# Dissolved small organic compounds in under-ice seawater from Stefansson Sound, Alaska (negative ion mode)

Seawater was taken from 1 m below the sea ice in Stefansson Sound on the Alaskan Beaufort Sea coast in late March and early April 2023, through seal breathing holes or drilled holes. It was passed through a 0.2 µm filter, so only the dissolved pool is measured, not cells. Small polar compounds in the filtrate were tagged with benzoyl chloride to make them retainable and extractable, then quantified against authentic standards by liquid chromatography–tandem mass spectrometry. This list comes from the negative-ion measurements.

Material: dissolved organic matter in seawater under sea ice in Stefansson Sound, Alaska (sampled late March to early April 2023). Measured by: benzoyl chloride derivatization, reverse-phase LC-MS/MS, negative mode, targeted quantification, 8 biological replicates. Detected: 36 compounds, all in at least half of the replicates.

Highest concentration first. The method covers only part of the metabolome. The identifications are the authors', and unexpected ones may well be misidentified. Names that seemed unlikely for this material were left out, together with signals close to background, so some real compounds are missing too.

name	found_in
Arginine	8/8
Glycine	7/8
Inosine	8/8
Alanine	7/8
Trehalose	8/8
Adenine	8/8
Malic acid	6/8
N-Acetylserine	6/8
Proline	8/8
Lysine	6/8
Threonine	5/8
Glutamine	6/8
Pantoic acid	8/8
Valine	8/8
IMP	8/8
Histidine	5/8
Shikimic acid	8/8
4-Amino-5-aminomethyl-2-methylpyrimidine	7/8
Taurine	4/8
Asparagine	8/8
Leucine	8/8
Isoleucine	8/8
Glycerol 3-phosphate	8/8
2,3-Dihydroxypropane-1-sulfonic acid	8/8
beta-Alanine	8/8
Syringic acid	7/8
Uridine	7/8
Isethionic acid	5/8
Cysteic acid	8/8
Homoserine	8/8
Kynurenine	8/8
Glutathione	5/8
Hydroxyproline	8/8
UMP	8/8
AMP	4/8
Pantothenic acid	4/8

Free amino acids lead the list, with arginine and glycine ahead of the nucleoside inosine, followed by alanine and the sugar trehalose. Several sulfonates are also quantified, including 2,3-dihydroxypropane-1-sulfonic acid, isethionic acid and cysteic acid. Only a predefined set of compounds was measured, so the ranking compares these targets with one another and does not describe all dissolved organic carbon.